Title: Tryptophan (entries 1 to 228 of 913)

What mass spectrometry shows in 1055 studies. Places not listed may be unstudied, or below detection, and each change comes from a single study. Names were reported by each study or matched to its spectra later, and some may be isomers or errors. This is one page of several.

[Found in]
feces (Mus musculus): 59 studies
blood plasma (Homo sapiens): 58 studies
blood serum (Homo sapiens): 57 studies
blood serum (Mus musculus): 56 studies
feces (Homo sapiens): 43 studies
liver (Mus musculus): 34 studies
blood plasma (Mus musculus): 19 studies
urine (Homo sapiens): 17 studies
blood serum (Rattus norvegicus): 17 studies
cecal contents (Mus musculus): 13 studies
brain (Mus musculus): 11 studies
rumen fluid (Bos taurus): 10 studies
heart (Mus musculus): 10 studies
saliva (Homo sapiens): 9 studies
colon contents (Mus musculus): 9 studies
cultured cells (Escherichia coli): 8 studies
blood (Homo sapiens): 8 studies
cultured cells (Staphylococcus aureus): 7 studies
milk (Bos taurus): 6 studies
cecal contents (Gallus gallus): 6 studies
intestinal contents (Mus musculus): 6 studies
feces (Rattus norvegicus): 6 studies
cultured cells (Saccharomyces cerevisiae): 6 studies
leaf (Arabidopsis thaliana): 5 studies
bone marrow-derived macrophages (Mus musculus): 5 studies
cecal contents (Rattus norvegicus): 5 studies
blood serum (Sus scrofa): 5 studies
blood serum (Bos taurus): 4 studies
head (Drosophila melanogaster): 4 studies
HepG2 cells (Homo sapiens): 4 studies
hippocampus (Mus musculus): 4 studies
kidney (Mus musculus): 4 studies
leaf (Nicotiana tabacum): 4 studies
blood serum (Ovis aries): 4 studies
blood plasma (Bos taurus): 3 studies
leaf (Camellia sinensis): 3 studies
larva (Danio rerio): 3 studies
HEK293 cells (Homo sapiens): 3 studies
cerebrospinal fluid (Homo sapiens): 3 studies
breast milk (Homo sapiens): 3 studies
red blood cells (Homo sapiens): 3 studies
cultured cells (Klebsiella pneumoniae): 3 studies
cerebral cortex (Mus musculus): 3 studies
RAW264.7 cells (Mus musculus): 3 studies
colon (Mus musculus): 3 studies
gastrocnemius muscle (Mus musculus): 3 studies
longissimus dorsi muscle (Ovis aries): 3 studies
blood plasma (Rattus norvegicus): 3 studies
cultured cells (Salmonella enterica): 3 studies
cultured cells (Schizosaccharomyces pombe): 3 studies
leaf (Solanum tuberosum): 3 studies
blood plasma (Sus scrofa): 3 studies
cultured cells (Thalassiosira pseudonana): 3 studies
hindgut (Apis mellifera): 2 studies
root (Arabidopsis thaliana): 2 studies
leaf (Arabidopsis thaliana with Pseudomonas syringae): 2 studies
mycelium (Aspergillus fumigatus): 2 studies
cultured cells (Bacillus siamensis): 2 studies
feces (Bos taurus): 2 studies
rectal contents (Bos taurus): 2 studies
cultured cells (Candida albicans): 2 studies
cultured cells (Candida glabrata): 2 studies
rumen fluid (Capra hircus): 2 studies
blood serum (Capra hircus): 2 studies
cultured cells (Chlamydomonas reinhardtii): 2 studies
intestinal contents (Cyprinus carpio): 2 studies
blood plasma (Equus caballus): 2 studies
hepatopancreas (Eriocheir sinensis): 2 studies
blood serum (Gallus gallus): 2 studies
root (Glycine max): 2 studies
liver (Homo sapiens): 2 studies
follicular fluid (Homo sapiens): 2 studies
nasal lavage fluid (Homo sapiens): 2 studies
seminal plasma (Homo sapiens): 2 studies
U2OS cells (Homo sapiens): 2 studies
AGS cells (Homo sapiens): 2 studies
HEK293T cells (Homo sapiens): 2 studies
synovial fluid (Homo sapiens): 2 studies
sputum (Homo sapiens): 2 studies
Jurkat cells (Homo sapiens): 2 studies
THP-1 cells (Homo sapiens): 2 studies
cultured cells (Komagataella phaffii): 2 studies
intestinal contents (Larimichthys crocea): 2 studies
promastigotes (Leishmania donovani): 2 studies
blood plasma (Macaca mulatta with Plasmodium knowlesi): 2 studies
cultured cells (Microcystis aeruginosa): 2 studies
bone marrow-derived dendritic cells (Mus musculus): 2 studies
lung (Mus musculus): 2 studies
testis (Mus musculus): 2 studies
placenta (Mus musculus): 2 studies
stomach (Mus musculus): 2 studies
tumor-associated macrophages (Mus musculus): 2 studies
hepatocellular carcinoma (Mus musculus): 2 studies
skeletal muscle (Mus musculus): 2 studies
liver tumor (Mus musculus): 2 studies
quadriceps muscle (Mus musculus): 2 studies
embryonic fibroblasts (Mus musculus): 2 studies
liver (Oncorhynchus mykiss): 2 studies
grain (Oryza sativa): 2 studies
cultured cells (Prochlorococcus marinus): 2 studies
cultured cells (Pseudomonas aeruginosa): 2 studies
cultured cells (Pseudomonas putida): 2 studies
esophagus (Rattus norvegicus): 2 studies
liver (Rattus norvegicus): 2 studies
kidney (Rattus norvegicus): 2 studies
leaf (Solanum lycopersicum): 2 studies
tuber (Solanum tuberosum): 2 studies
heart (Sus scrofa): 2 studies
immature Sertoli cells (Sus scrofa): 2 studies
biceps femoris muscle (Sus scrofa): 2 studies
feces (Sus scrofa): 2 studies
colon contents (Sus scrofa): 2 studies
leaf (Triticum aestivum): 2 studies
bloodstream form (Trypanosoma brucei): 2 studies
leaf (Vitis vinifera): 2 studies
wine (Vitis vinifera): 2 studies
whey (Acetobacter fabarum with Lactococcus lactis with Bos taurus): 1 study
whey (Acetobacter ghanensis with Lactococcus lactis with Bos taurus): 1 study
cultured cells (Acidithiobacillus ferrooxidans): 1 study
cultured cells (Acinetobacter baumannii): 1 study
mycelium (Acrophialophora levis): 1 study
coral fragment (Acropora digitifera): 1 study
intestinal contents (Acrossocheilus fasciatus): 1 study
salivary gland (Aedes aegypti): 1 study
whole body minus foot (Aequiyoldia eightsii): 1 study
cultured cells (Alexandrium pacificum): 1 study
leaf (Amaranthus caudatus): 1 study
seed (Amaranthus caudatus): 1 study
leaf (Amaranthus cruentus): 1 study
seed (Amaranthus cruentus): 1 study
leaf (Amaranthus hypochondriacus): 1 study
seed (Amaranthus hypochondriacus): 1 study
jejunal contents (Anas platyrhynchos): 1 study
skin (Anas platyrhynchos): 1 study
feces (Andrias davidianus): 1 study
larva (Anisakis simplex): 1 study
embryo (Anopheles gambiae): 1 study
abdomen (Apis mellifera): 1 study
liver (Aquarana catesbeiana): 1 study
leaf (Arabidopsis lyrata): 1 study
leaf (Arabidopsis thaliana with Botrytis cinerea): 1 study
whole plant (Arabidopsis thaliana): 1 study
shoot (Arabidopsis thaliana): 1 study
cell suspension culture (Arabidopsis thaliana): 1 study
aerial parts (Arabidopsis thaliana): 1 study
seed (Arabidopsis thaliana): 1 study
root (Arachis hypogaea): 1 study
shoot (Arachis hypogaea): 1 study
polyp (Aurelia coerulea): 1 study
polyp (Aurelia coerulea with Bacillus paramycoides): 1 study
cultured cells (Auxenochlorella pyrenoidosa): 1 study
leaf (Avena sativa): 1 study
grain (Avena sativa): 1 study
coelomic fluid (Azumapecten farreri): 1 study
cultured cells (Bacteria): 1 study
taproot (Beta vulgaris): 1 study
hemolymph (Bombus terrestris): 1 study
midgut (Bombyx mori): 1 study
whole organism (Bombyx mori): 1 study
whole larva (Bombyx mori): 1 study
lung (Bos grunniens): 1 study
liver (Bos grunniens): 1 study
blood serum (Bos grunniens): 1 study
rumen fluid (Bos grunniens): 1 study
milk (Bos grunniens): 1 study
jejunum (Bos grunniens): 1 study
jejunum (Bos grunniens with Escherichia coli): 1 study
jejunum (Bos grunniens with Escherichia coli with Pediococcus pentosaceus): 1 study
liver (Bos taurus): 1 study
rumen epithelium (Bos taurus): 1 study
jejunal contents (Bos taurus): 1 study
kefir (Bos taurus): 1 study
mammary gland (Bos taurus): 1 study
leaf (Brassica rapa): 1 study
root (Brassica rapa): 1 study
milk (Bubalus bubalis): 1 study
whole organism (Caenorhabditis elegans): 1 study
young adult (Caenorhabditis elegans): 1 study
copepodite (Calanus helgolandicus with Calanus finmarchicus): 1 study
milk (Camelus bactrianus): 1 study
ovary (Canis lupus familiaris): 1 study
blood serum (Canis lupus familiaris): 1 study
blood plasma (Canis lupus familiaris): 1 study
inflorescence (Cannabis sativa): 1 study
blood plasma (Capra hircus): 1 study
skeletal muscle (Capra hircus): 1 study
testis (Capra hircus): 1 study
rectal contents (Capra hircus): 1 study
milk (Capra hircus): 1 study
feces (Capra hircus): 1 study
ovary (Capra hircus): 1 study
uterus (Capra hircus): 1 study
pericarp (Capsicum annuum): 1 study
seed (Capsicum annuum): 1 study
placenta (Capsicum annuum): 1 study
fruit stalk (Capsicum annuum): 1 study
shoot apical meristem (Carica papaya): 1 study
feces (Cervus elaphus): 1 study
antler tip mesenchyme (Cervus nippon): 1 study
cultured cells (Chaetoceros affinis): 1 study
seed (Chenopodium quinoa): 1 study
leaf (Chimonobambusa quadrangularis): 1 study
cultured cells (Chlorella): 1 study
cultured cells (Chlorella sp.): 1 study
cultured cells (Chromochloris zofingiensis): 1 study
plant-based burger (Cicer arietinum with Beta vulgaris with Daucus carota with Allium cepa with Allium sativum with Avena sativa with Manihot esculenta): 1 study
fruit pith (Citrus reticulata): 1 study
pistil (Clematis): 1 study
cultured cells (Comamonas testosteroni): 1 study
sperm (Crassostrea gigas): 1 study
oocytes (Crassostrea gigas): 1 study
CHO cells (Cricetulus griseus): 1 study
needle (Cryptomeria fortunei): 1 study
leaf (Cucumis sativus): 1 study
hypocotyl (Cucurbita moschata): 1 study
root (Cucurbita pepo): 1 study
hindgut (Cyprinus carpio): 1 study
hindgut (Cyprinus carpio with Aeromonas hydrophila): 1 study
mycelium (Cytospora chrysosperma): 1 study
larva (Danio rerio with Streptococcus pneumoniae): 1 study
tuber (Dioscorea polystachya): 1 study
carcass (Drosophila melanogaster): 1 study
whole body (Drosophila melanogaster): 1 study
hemolymph (Drosophila melanogaster): 1 study
muscle (Drosophila melanogaster): 1 study
gut (Eisenia fetida): 1 study
liver (Eleutheronema tetradactylum): 1 study
brain (Eleutheronema tetradactylum): 1 study